# Protein abundance in whole stage 15 flowers of Arabidopsis thaliana Col-0 (rows 1–287 of 15545)

Whole open flowers at stage 15, after pollination and when the petals are fully expanded, were collected from Arabidopsis thaliana Col-0 plants grown under continuous light. The sample contains sepals, petals, stamens and carpel together. Proteins were measured by label-free mass spectrometry and their amounts estimated from iBAQ values.

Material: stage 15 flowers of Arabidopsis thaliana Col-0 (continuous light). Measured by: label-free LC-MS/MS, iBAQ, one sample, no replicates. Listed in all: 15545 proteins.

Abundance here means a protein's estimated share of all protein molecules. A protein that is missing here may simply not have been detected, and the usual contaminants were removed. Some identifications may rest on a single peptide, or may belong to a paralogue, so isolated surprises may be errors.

| Gene name | Name | Amount (%) |
| --- | --- | --- |
| rbcL | Ribulose bisphosphate carboxylase large chain | 0.89 |
| TGG2 | Myrosinase 2 | 0.53 |
| VSP1 | Vegetative storage protein 1 | 0.49 |
| RBCS-2B | Ribulose bisphosphate carboxylase small subunit 2B, chloroplastic | 0.48 |
| RPS8A | Small ribosomal subunit protein eS8z | 0.44 |
| BGLU18 | Beta-D-glucopyranosyl abscisate beta-glucosidase | 0.42 |
| FLR1 | Leucine-rich repeat protein FLOR 1 | 0.41 |
| TUBA4 |  | 0.39 |
| TUBB3 |  | 0.39 |
| A1 |  | 0.35 |
| APX1 | L-ascorbate peroxidase 1, cytosolic | 0.35 |
| psbB | Photosystem II CP47 reaction center protein | 0.35 |
| MLP423 | MLP-like protein 423 | 0.35 |
| At1g07660 | Histone H4 | 0.34 |
| PRXIIB | Peroxiredoxin-2B | 0.34 |
| TIP1-1 | Aquaporin TIP1-1 | 0.32 |
| DRT112 | Plastocyanin major isoform, chloroplastic | 0.32 |
| ACT7 | Actin-7 | 0.32 |
| At5g08690 | ATP synthase subunit beta-2, mitochondrial | 0.29 |
| TGG1 | Myrosinase 1 | 0.28 |
| RPL9B | Large ribosomal subunit protein uL6z/uL6y | 0.27 |
| At4g23670 | Bet v I/Major latex protein domain-containing protein | 0.27 |
| MS1 | 5-methyltetrahydropteroyltriglutamate--homocysteine methyltransferase 1 | 0.26 |
| DHAR1 | Glutathione S-transferase DHAR1, mitochondrial | 0.26 |
| At1g53240 | Malate dehydrogenase 1, mitochondrial | 0.25 |
| GAPC1 | Glyceraldehyde-3-phosphate dehydrogenase GAPC1, cytosolic | 0.25 |
| RCA | Ribulose bisphosphate carboxylase/oxygenase activase, chloroplastic | 0.25 |
| SAHH1 | Adenosylhomocysteinase 1 | 0.25 |
| psbA | Photosystem II protein D1 | 0.24 |
| At2g28790 | Pathogenesis-related thaumatin superfamily protein | 0.24 |
| HSP70-1 | Heat shock 70 kDa protein 1 | 0.24 |
| At3g62290 | AT3G62290 protein | 0.24 |
| CYP18-3 | Peptidyl-prolyl cis-trans isomerase CYP18-3 | 0.24 |
| atpB | ATP synthase subunit beta, chloroplastic | 0.24 |
| RPL27AB | Large ribosomal subunit protein uL15y | 0.24 |
| CYP18-4 | Peptidyl-prolyl cis-trans isomerase CYP18-4 | 0.24 |
| RPS13B | Small ribosomal subunit protein uS15y | 0.24 |
| RPL30C | Large ribosomal subunit protein eL30x | 0.23 |
| psbD | Photosystem II D2 protein | 0.23 |
| RPL23AB | Large ribosomal subunit protein uL23y | 0.23 |
| CYP19-1 | Peptidyl-prolyl cis-trans isomerase CYP19-1 | 0.23 |
| ENO2 | Bifunctional enolase 2/transcriptional activator | 0.23 |
| RPS4B | Small ribosomal subunit protein eS4y | 0.23 |
| RPS20A | Small ribosomal subunit protein uS10z/uS10x | 0.22 |
| LOS1 | Elongation factor 2 | 0.22 |
| RPS6B | Small ribosomal subunit protein eS6y | 0.22 |
| RPS17B | Small ribosomal subunit protein eS17y | 0.22 |
| TIP1-2 | Aquaporin TIP1-2 | 0.22 |
| H2B | Histone H2B.6 | 0.22 |
| RPL15A | Large ribosomal subunit protein eL15z | 0.22 |
| RPSaA | Small ribosomal subunit protein uS2z | 0.22 |
| RPL5A | Large ribosomal subunit protein uL18z | 0.21 |
| RPL6B | Large ribosomal subunit protein eL6y | 0.21 |
| At5g19510 | Elongation factor 1-beta 2 | 0.2 |
| METK3 | S-adenosylmethionine synthase 3 | 0.2 |
| psbC | Photosystem II CP43 reaction center protein | 0.2 |
| At3g14040 | AT3G14040 protein | 0.2 |
| psbH | Photosystem II reaction center protein H | 0.2 |
| RPL14B | Large ribosomal subunit protein eL14y | 0.2 |
| psaC | Photosystem I iron-sulfur center | 0.19 |
| LOX2 | Lipoxygenase 2, chloroplastic | 0.19 |
| ADK1 | Adenosine kinase 1 | 0.19 |
| PSBO1 | Oxygen-evolving enhancer protein 1-1, chloroplastic | 0.19 |
| BIP2 | Heat shock 70 kDa protein BIP2 | 0.19 |
| MDH1 | Malate dehydrogenase 1, cytoplasmic | 0.19 |
| atpA | ATP synthase subunit alpha, chloroplastic | 0.18 |
| At1g66850 | Bifunctional inhibitor/plant lipid transfer protein/seed storage helical domain-containing protein | 0.18 |
| RBG7 | Glycine-rich RNA-binding protein 7 | 0.18 |
| RPS28A | Small ribosomal subunit protein eS28z/eS28y | 0.18 |
| RUB1 | Ubiquitin-NEDD8-like protein RUB1 | 0.17 |
| F-ATMBP | Myrosinase-binding protein 2 | 0.17 |
| RPL18C | Large ribosomal subunit protein eL18x | 0.17 |
| RPS24B | Small ribosomal subunit protein eS24y | 0.17 |
| HSP90-2 | Heat shock protein 90-2 | 0.17 |
| TCTP1 | Translationally-controlled tumor protein 1 | 0.17 |
| At3g20820 | Leucine-rich repeat-containing N-terminal plant-type domain-containing protein | 0.17 |
| ARP1 | Large ribosomal subunit protein uL3z | 0.17 |
| FBA8 | Fructose-bisphosphate aldolase 8, cytosolic | 0.17 |
| RPL26A | Large ribosomal subunit protein uL24z | 0.16 |
| RPL8C | Large ribosomal subunit protein uL2x | 0.16 |
| EIF4A1 | Eukaryotic initiation factor 4A-1 | 0.16 |
| LHCB5 | Chlorophyll a-b binding protein CP26, chloroplastic | 0.16 |
| RPL11B | Large ribosomal subunit protein uL5y/uL5x/uL5w | 0.16 |
| RPL23A | Large ribosomal subunit protein uL14x/uL14z/uL14y | 0.16 |
| LHCB1.1 |  | 0.16 |
| RBCS-1A | Ribulose bisphosphate carboxylase small subunit 1A, chloroplastic | 0.16 |
| PGK1 | Phosphoglycerate kinase 1, chloroplastic | 0.16 |
| AAC1 | ADP,ATP carrier protein 1, mitochondrial | 0.15 |
| RPS11A | Small ribosomal subunit protein uS17z | 0.15 |
| RPS27AB | Ubiquitin-ribosomal protein eS31y fusion protein | 0.15 |
| JAL35 | Jacalin-related lectin 35 | 0.15 |
| RPP2C | Large ribosomal subunit protein P2x | 0.15 |
| RPL7AB | Large ribosomal subunit protein eL8y | 0.15 |
| LHCA3 | Photosystem I chlorophyll a/b-binding protein 3-1, chloroplastic | 0.15 |
| VDAC1 | Mitochondrial outer membrane protein porin 1 | 0.15 |
| At5g07560 | (thale cress) hypothetical protein | 0.15 |
| At1g52740 | Probable histone H2A variant 3 | 0.15 |
| XTH4 | Xyloglucan endotransglucosylase/hydrolase protein 4 | 0.15 |
| PSBP1 | Oxygen-evolving enhancer protein 2-1, chloroplastic | 0.15 |
| DGR2 | Protein DUF642 L-GALACTONO-1,4-LACTONE-RESPONSIVE GENE 2 | 0.14 |
| LTP1 | Non-specific lipid-transfer protein 1 | 0.14 |
| RPL37AC | Large ribosomal subunit protein eL43y | 0.14 |
| RPL32A | Large ribosomal subunit protein eL32z | 0.14 |
| RPL4D | Large ribosomal subunit protein uL4y | 0.14 |
| PPME1 | Pectinesterase PPME1 | 0.14 |
| RPL38A | Large ribosomal subunit protein eL38z/eL38y | 0.14 |
| TKL-1 | Transketolase-1, chloroplastic | 0.14 |
| PIP2-7 | Aquaporin PIP2-7 | 0.14 |
| At2g07698 | ATP synthase subunit alpha, mitochondrial | 0.14 |
| CTIMC | Triosephosphate isomerase, cytosolic | 0.14 |
| RPL28A | Large ribosomal subunit protein eL28z | 0.14 |
| RPS15AA | Small ribosomal subunit protein uS8z/uS8w | 0.13 |
| RPS30A | Small ribosomal subunit protein eS30z/eS30y/eS30x | 0.13 |
| PDF2.2 | Defensin-like protein 2 | 0.13 |
| VDAC3 | Mitochondrial outer membrane protein porin 3 | 0.13 |
| RPP2A | Large ribosomal subunit protein P2z | 0.13 |
| VHA-B1 | V-type proton ATPase subunit B1 | 0.13 |
| CICDH | Cytosolic isocitrate dehydrogenase [NADP] | 0.13 |
| GLX1 | Lactoylglutathione lyase GLX1 | 0.13 |
| CSD1 | Superoxide dismutase [Cu-Zn] 1 | 0.13 |
| At1g30230 | Elongation factor 1-delta 1 | 0.13 |
| GLP8 | Germin-like protein subfamily 2 member 3 | 0.13 |
| RPL13B | Large ribosomal subunit protein eL13z | 0.13 |
| RPS2C | Small ribosomal subunit protein uS5x | 0.13 |
| CAD9 | Probable cinnamyl alcohol dehydrogenase 9 | 0.13 |
| RPS26B | Small ribosomal subunit protein eS26z | 0.13 |
| RPL21A | Large ribosomal subunit protein eL21z/eL21y | 0.13 |
| RPL17B | Large ribosomal subunit protein uL22y | 0.13 |
| VHA-c3 |  | 0.12 |
| TUFA | Elongation factor Tu, chloroplastic | 0.12 |
| NIT1 | Nitrilase 1 | 0.12 |
| At5g48480 | Uncharacterized protein At5g48480 | 0.12 |
| RPP3B | Large ribosomal subunit protein P3y | 0.12 |
| GRXC2 | Glutaredoxin-C2 | 0.12 |
| SHM4 | Serine hydroxymethyltransferase 4 | 0.12 |
| PGK3 | Phosphoglycerate kinase 3, cytosolic | 0.12 |
| VHA-A | V-type proton ATPase catalytic subunit A | 0.12 |
| GER3 | Germin-like protein subfamily 3 member 3 | 0.12 |
| RACK1A | Small ribosomal subunit protein RACK1z | 0.12 |
| RPS7C | Small ribosomal subunit protein eS7x | 0.12 |
| RPL27B | Large ribosomal subunit protein eL27y | 0.12 |
| GAPA1 | Glyceraldehyde-3-phosphate dehydrogenase GAPA1, chloroplastic | 0.12 |
| RAN1 | GTP-binding nuclear protein Ran-1 | 0.12 |
| ELF5A-2 | Eukaryotic translation initiation factor 5A-2 | 0.12 |
| LTP3 | Non-specific lipid-transfer protein 3 | 0.12 |
| GLP1 | Germin-like protein subfamily 3 member 1 | 0.11 |
| HIRD11 | Dehydrin HIRD11 | 0.11 |
| UBC10 | Ubiquitin-conjugating enzyme E2 10 | 0.11 |
| RPL18AB | Large ribosomal subunit protein eL20y | 0.11 |
| TRX3 | Thioredoxin H3 | 0.11 |
| CRT2 | Calreticulin-2 | 0.11 |
| RD21A | Cysteine proteinase RD21A | 0.11 |
| At3g08030 | Uncharacterized protein At3g08030 | 0.11 |
| psaD1 | Photosystem I reaction center subunit II-1, chloroplastic | 0.11 |
| GDCST | Aminomethyltransferase, mitochondrial | 0.11 |
| AGP31 | Non-classical arabinogalactan protein 31 | 0.11 |
| RPS23B | Small ribosomal subunit protein uS12y | 0.11 |
| RPS9B | Small ribosomal subunit protein uS4z | 0.11 |
| RPP0B | Large ribosomal subunit protein uL10y | 0.11 |
| RPS16A | Small ribosomal subunit protein uS9z | 0.11 |
| PDIL1-1 | Protein disulfide isomerase-like 1-1 | 0.11 |
| petA | Cytochrome f | 0.11 |
| PDF2.3 | Defensin-like protein 1 | 0.11 |
| RPS3B | Small ribosomal subunit protein uS3y | 0.11 |
| GAPB | Glyceraldehyde-3-phosphate dehydrogenase GAPB, chloroplastic | 0.11 |
| At1g32060 | Phosphoribulokinase, chloroplastic | 0.11 |
| At3g28980 | Mediator of RNA polymerase II transcription subunit-like protein, putative (DUF1216) | 0.11 |
| RPS14C | Small ribosomal subunit protein uS11x | 0.11 |
| At4g23680 | Bet v I/Major latex protein domain-containing protein | 0.1 |
| PIP1-2 | Aquaporin PIP1-2 | 0.1 |
| At3g13390 | (thale cress) hypothetical protein | 0.1 |
| P23-1 | Co-chaperone protein p23-1 | 0.1 |
| PSBQ1 | Oxygen-evolving enhancer protein 3-1, chloroplastic | 0.1 |
| BCB | Blue copper protein | 0.1 |
| HTR2 | Histone H3.1 | 0.1 |
| At5g22580 | Stress-response A/B barrel domain-containing protein At5g22580 | 0.1 |
| ACO2 | 1-aminocyclopropane-1-carboxylate oxidase 2 | 0.1 |
| METK4 | S-adenosylmethionine synthase 4 | 0.1 |
| ADH2 | Alcohol dehydrogenase class-3 | 0.1 |
| CCaP2 | Cytosolic calcium-binding protein 2 | 0.1 |
| FBA2 | Fructose-bisphosphate aldolase 2, chloroplastic | 0.1 |
| psaA | Photosystem I P700 chlorophyll a apoprotein A1 | 0.1 |
| RPS27D | Small ribosomal subunit protein eS27w | 0.1 |
| CDC48A | Cell division control protein 48 homolog A | 0.1 |
| petC | Cytochrome b6-f complex iron-sulfur subunit, chloroplastic | 0.099 |
| psaB | Photosystem I P700 chlorophyll a apoprotein A2 | 0.099 |
| RPL7B | Large ribosomal subunit protein uL30y | 0.097 |
| At1g57720 | Probable elongation factor 1-gamma 2 | 0.097 |
| FLA8 | Fasciclin-like arabinogalactan protein 8 | 0.097 |
| RPS28C | Small ribosomal subunit protein eS28x | 0.096 |
| VDAC2 | Mitochondrial outer membrane protein porin 2 | 0.095 |
| At5g07030 | Peptidase A1 domain-containing protein | 0.095 |
| FKBP12 | Peptidyl-prolyl cis-trans isomerase FKBP12 | 0.094 |
| CPN10 | 10 kDa chaperonin, mitochondrial | 0.094 |
| ACT2 | Actin-2 | 0.094 |
| RPS3AB | Small ribosomal subunit protein eS1y | 0.094 |
| RPS25B | Small ribosomal subunit protein eS25y | 0.094 |
| RGP2 | UDP-arabinopyranose mutase 2 | 0.093 |
| RPL10C | Large ribosomal subunit protein uL16x | 0.093 |
| RPS19A | Small ribosomal subunit protein eS19z | 0.093 |
| CPN20 | 20 kDa chaperonin, chloroplastic | 0.092 |
| MLP28 | MLP-like protein 28 | 0.092 |
| PDIL2-1 | Protein disulfide-isomerase like 2-1 | 0.092 |
| SHM1 | Serine hydroxymethyltransferase 1, mitochondrial | 0.091 |
| RPS18A | Small ribosomal subunit protein uS13z/uS13y/uS13x | 0.091 |
| GLN1-3 | Glutamine synthetase cytosolic isozyme 1-3 | 0.091 |
| XYL1 | Alpha-xylosidase 1 | 0.09 |
| PSBS | Photosystem II 22 kDa protein, chloroplastic | 0.089 |
| NDK1 | Nucleoside diphosphate kinase 1 | 0.089 |
| GRF4 | 14-3-3-like protein GF14 phi | 0.088 |
| PED1 | 3-ketoacyl-CoA thiolase 2, peroxisomal | 0.088 |
| CNX1 | Calnexin homolog 1 | 0.087 |
| PRF2 | Profilin-2 | 0.087 |
| CRT1 | Calreticulin-1 | 0.086 |
| GLN2 | Glutamine synthetase, chloroplastic/mitochondrial | 0.086 |
| LTPG6 | Non-specific lipid transfer protein GPI-anchored 6 | 0.086 |
| PSAF | Photosystem I reaction center subunit III, chloroplastic | 0.086 |
| HSP90-7 | Endoplasmin homolog | 0.086 |
| RPL34C | Large ribosomal subunit protein eL34x | 0.086 |
| RPL36C | Large ribosomal subunit protein eL36x | 0.085 |
| At5g11200 | RNA helicase | 0.085 |
| CSD2 | Superoxide dismutase [Cu-Zn] 2, chloroplastic | 0.085 |
| PSAL | Photosystem I reaction center subunit XI, chloroplastic | 0.085 |
| BCA2 | Beta carbonic anhydrase 2, chloroplastic | 0.085 |
| OMT1 | Flavone 3'-O-methyltransferase 1 | 0.085 |
| At5g33370 | GDSL esterase/lipase At5g33370 | 0.085 |
| CYP20-3 | Peptidyl-prolyl cis-trans isomerase CYP20-3, chloroplastic | 0.084 |
| LTP6 | Non-specific lipid-transfer protein 6 | 0.084 |
| RPL30B | Large ribosomal subunit protein eL30y | 0.084 |
| MPT3 | Mitochondrial phosphate carrier protein 3, mitochondrial | 0.084 |
| MPPalpha1 | Probable mitochondrial-processing peptidase subunit alpha-1, mitochondrial | 0.084 |
| CAT2 | Catalase-2 | 0.083 |
| GSTF9 | Glutathione S-transferase F9 | 0.083 |
| PRF5 | Profilin-5 | 0.082 |
| LAP1 | Leucine aminopeptidase 1 | 0.081 |
| At3g28830 | Uncharacterized protein At3g28830 | 0.081 |
| TIM | Triosephosphate isomerase, chloroplastic | 0.08 |
| At5g45950 | GDSL esterase/lipase At5g45950 | 0.08 |
| PLDALPHA1 | Phospholipase D alpha 1 | 0.079 |
| At3g12390 | Nascent polypeptide-associated complex subunit alpha-like protein 1 | 0.079 |
| PRXIIF | Peroxiredoxin-2F, mitochondrial | 0.079 |
| GLDP1 | Glycine dehydrogenase (decarboxylating) 1, mitochondrial | 0.079 |
| BAS1 | 2-Cys peroxiredoxin BAS1, chloroplastic | 0.078 |
| RPS27B | Small ribosomal subunit protein eS27y | 0.078 |
| GILT | Gamma-interferon-responsive lysosomal thiol protein | 0.078 |
| GLN1-2 | Glutamine synthetase cytosolic isozyme 1-2 | 0.078 |
| BDX | Protein BIIDXI | 0.077 |
| UGD2 | UDP-glucose 6-dehydrogenase 2 | 0.077 |
| CLPC1 | Chaperone protein ClpC1, chloroplastic | 0.076 |
| CAT3 | Catalase-3 | 0.076 |
| ACO3 | Aconitate hydratase 3, mitochondrial | 0.076 |
| PPA2 | Soluble inorganic pyrophosphatase 2 | 0.076 |
| DIR6 | Dirigent protein 6 | 0.076 |
| FER1 | Ferritin-1, chloroplastic | 0.076 |
| CPN60B1 | Chaperonin 60 subunit beta 1, chloroplastic | 0.075 |
| LHB1B2 |  | 0.075 |
| RPS5A | Small ribosomal subunit protein uS7z | 0.075 |
| GAMMACA2 | Gamma carbonic anhydrase 2, mitochondrial | 0.075 |
| MDAR1 | Monodehydroascorbate reductase 1, peroxisomal | 0.074 |
| AHA1 | ATPase 1, plasma membrane-type | 0.074 |
| BAM5 | Beta-amylase 5 | 0.073 |
| PRXIIE | Peroxiredoxin-2E, chloroplastic | 0.073 |
| MLP168 | MLP-like protein 168 | 0.073 |
| CPN60A1 | Chaperonin 60 subunit alpha 1, chloroplastic | 0.073 |
| DTC | Mitochondrial dicarboxylate/tricarboxylate transporter DTC | 0.073 |
| SUS1 | Sucrose synthase 1 | 0.073 |
| LPD1 | Dihydrolipoyl dehydrogenase 1, mitochondrial | 0.072 |
| MBP1 | Myrosinase-binding protein 1 | 0.072 |
| PLAT1 | PLAT domain-containing protein 1 | 0.071 |
| VSP2 | Vegetative storage protein 2 | 0.071 |
| GGAT1 | Glutamate--glyoxylate aminotransferase 1 | 0.071 |
| RTNLB1 | Reticulon-like protein B1 | 0.071 |
| At2g47710 | Adenine nucleotide alpha hydrolases-like superfamily protein | 0.071 |
| RPL35A | Large ribosomal subunit protein uL29z | 0.071 |
| LHCB6 |  | 0.07 |
| PRF4 | Profilin-4 | 0.07 |
| RPL28C | Large ribosomal subunit protein eL28y | 0.07 |
| CPN60 | Chaperonin CPN60, mitochondrial | 0.07 |
| LHCB4.2 | Chlorophyll a-b binding protein CP29.2, chloroplastic | 0.07 |
| MSD1 | Superoxide dismutase [Mn] 1, mitochondrial | 0.069 |
| RPS24A | Small ribosomal subunit protein eS24z | 0.069 |
| ASP1 | Aspartate aminotransferase, mitochondrial | 0.069 |
| VHA-E1 | V-type proton ATPase subunit E1 | 0.069 |
| PGL5 | Probable 6-phosphogluconolactonase 5 | 0.068 |
| LTP4 | Non-specific lipid-transfer protein 4 | 0.068 |
| PGM2 | Probable 2,3-bisphosphoglycerate-independent phosphoglycerate mutase 2 | 0.067 |
| MTHFR1 | Methylenetetrahydrofolate reductase (NADH) 1 | 0.067 |

Because the sample combines several organs, chloroplast proteins from the green sepals and carpel appear alongside general cytosolic and ribosomal proteins. Myrosinases TGG1 and TGG2, vegetative storage protein VSP1 and the leucine-rich repeat protein FLR1 are among the most abundant.